# Metabolites detected in the uterus of newborn Jining Gray goats (positive-ion LC-MS)

Uterine tissue from female Jining Gray goats sampled a few days after birth was extracted with cold 80% methanol. The extract was analysed by reverse-phase liquid chromatography–mass spectrometry with positive electrospray ionization. This mode favours basic and readily protonated compounds such as amino acids, acylcarnitines, choline derivatives and nucleosides. Jining Gray is an early-maturing goat breed, reaching puberty at about two months of age.

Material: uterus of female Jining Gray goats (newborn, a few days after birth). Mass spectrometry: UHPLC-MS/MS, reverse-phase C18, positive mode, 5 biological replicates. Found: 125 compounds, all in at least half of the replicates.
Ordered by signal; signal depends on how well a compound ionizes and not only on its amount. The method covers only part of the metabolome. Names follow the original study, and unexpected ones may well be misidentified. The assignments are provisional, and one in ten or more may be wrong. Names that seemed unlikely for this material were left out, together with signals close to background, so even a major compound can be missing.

Creatine; Choline; Glutamic acid; Nicotinamide; Docosapentaenoic acid; Phenylalanine; Hypoxanthine; CAR 16:0; CAR 18:1; Carnitine; Tryptophan; Glutamine; Proline; Betaine; Inosine; Pyroglutamic acid; Tyrosine; Valine; CAR 16:1; CAR 18:2; CAR 18:0.
Glutathione; Methionine; Uracil; Pantothenic acid; PC 18:1_18:2; PC 16:0_16:0; 2-Aminoadipic acid; SM 34:1;O2; CAR 10:0; Lysine; CAR 2:0; gamma-Glu-Leu; Citrulline; Glutathione disulfide; Methionine sulfoxide; CAR 20:4; LPC 20:4; Arginine; Dihomo-gamma-linolenic acid; CAR 6:0; Taurine.
Hippuric acid; Aspartic acid; AMP; 5'-Methylthioadenosine; Sphingosine; gamma-Glu-Gln; 12,13-DiHOME; Threonine; Cytidine; Leu-Pro; Spermidine; Ascorbic acid; Ala-Ala; Histidine; gamma-Glu-Glu; Phosphoethanolamine; Xanthine; Pro-Hyp; 5-Hydroxyindoleacetic acid; Cys-Gly; NAD+.
Serine; Phenylacetylglycine; Kynurenine; Nicotinic acid; Indolelactic acid; N-Acetylglucosamine; CDP-choline; Histamine; Palmitoylethanolamide; gamma-Glu-Cys; Glycerol 3-phosphate; gamma-Glu-Tyr; CMP; N6,N6,N6-Trimethyllysine; Gly-Pro; N6-Acetyllysine; 1-Methylhistidine; Ala-Ile; GMP; Asparagine; Riboflavin.
Thymine; UDP; Carnosine; Thr-Leu; S-Adenosylhomocysteine; Ornithine; PC 18:2_20:4; Cystine; Gly-Leu; 7-Methylguanine; Homoarginine; Cysteine; Acetoacetic acid; 5-Hydroxylysine; 7-Methylguanosine; Spermine; gamma-Glu-Met; Allantoin; IMP; Bilirubin; Saccharopine.
UMP; Tyr-Ala; Glu-Thr; Phosphocreatine; ADP; Val-Phe; Cer 18:1;O2/18:0; Kynurenic acid; Indole-3-acetic acid; Val-Pro; Thiamine; 4-Pyridoxic acid; Deoxyguanosine; Deoxyinosine; 1-Methyladenosine; Phenylacetylglutamine; Deoxyadenosine; Ketoleucine; 3-Hydroxykynurenine; Sphinganine.

Creatine, choline, glutamic acid and nicotinamide are among the strongest signals, together with a series of acylcarnitines from free carnitine to long-chain species such as palmitoyl- and oleoylcarnitine, which carry fatty acids into mitochondria. Glutathione and its disulfide are also detected, at lower levels. Signal strength depends on ionization efficiency, so ranks do not directly give amounts, and the tissue includes its blood supply.